Bile acid composition of ileal contents from high-fat-diet-fed hyperlipidemic rats

Male Sprague-Dawley rats were fed a 40% high-fat diet for 14 weeks to induce hyperlipidemia. They then stayed on the diet for a further 13 weeks and received daily oral gavage of the carboxymethylcellulose vehicle. At the end, ileal contents were collected and a targeted LC-MS panel measured individual bile acids. The liver conjugates bile acids mainly to taurine in rats, and gut bacterial bile salt hydrolases remove the conjugate before further bacterial conversion to secondary bile acids; muricholic acids are characteristic of rodents.

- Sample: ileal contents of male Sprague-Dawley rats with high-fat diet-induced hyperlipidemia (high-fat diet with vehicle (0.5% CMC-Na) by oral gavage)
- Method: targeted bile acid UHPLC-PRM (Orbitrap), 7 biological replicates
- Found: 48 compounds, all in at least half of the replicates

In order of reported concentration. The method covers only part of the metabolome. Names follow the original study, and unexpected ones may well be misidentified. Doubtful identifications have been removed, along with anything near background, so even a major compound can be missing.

- Taurocholic acid
- Tauro-alpha-muricholic acid
- Taurochenodeoxycholic acid
- Tauroursodeoxycholic acid
- Cholic acid
- beta-Muricholic acid
- Taurodeoxycholic acid
- Tauro-omega-muricholic acid
- Taurohyodeoxycholic acid
- alpha-Muricholic acid
- Sulfolithocholylglycine
- Ursodeoxycholic acid
- 12-Ketochenodeoxycholic acid
- Glycodeoxycholic acid
- 7-Ketodeoxycholic acid
- 7-Ketolithocholic acid
- Allocholic acid
- Ursocholic acid
- Taurodeoxycholic acid 3-sulfate
- Deoxycholic acid
- Taurolithocholic acid
- Glycohyodeoxycholic acid
- Chenodeoxycholic acid 3-sulfate
- Glycodeoxycholic acid 3-sulfate
- Taurocholic acid 3-sulfate
- Chenodeoxycholic acid 3-glucuronide
- 12-Ketolithocholic acid
- Glycocholic acid 3-sulfate
- Apocholic acid
- Taurolithocholic acid 3-sulfate
- Taurochenodeoxycholic acid 3-sulfate
- Hyodeoxycholic acid
- Norcholic acid
- Murideoxycholic acid
- 6,7-Diketolithocholic acid
- 7,12-Diketolithocholic acid
- 6-Ketolithocholic acid
- Deoxycholic acid 3-sulfate
- Glycolithocholic acid
- Cholic acid 3-sulfate
- Lithocholic acid
- Isodeoxycholic acid
- Lithocholic acid 3-sulfate
- 3beta-Cholic acid
- Ursodeoxycholic acid 3-sulfate
- omega-Muricholic acid
- Isoursodeoxycholic acid
- Isohyodeoxycholic acid

Taurine-conjugated primary bile acids lead the list: taurocholic, tauro-alpha-muricholic, taurochenodeoxycholic and tauroursodeoxycholic acid. Free cholic and beta-muricholic acid come next. Glycine conjugates and the secondary bile acids deoxycholic and lithocholic acid are minor, in keeping with conjugated bile acids passing through the small intestine before bacterial processing in the large bowel.